DGDG 32:2

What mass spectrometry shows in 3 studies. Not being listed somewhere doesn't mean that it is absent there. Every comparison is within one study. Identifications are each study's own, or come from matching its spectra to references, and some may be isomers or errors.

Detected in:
cultured cells (Chaetoceros tenuissimus) — 1 study
leaf (Solanum lycopersicum) — 1 study
fruit pericarp (Solanum lycopersicum) — 1 study
ocean water column (microbial community) — 1 study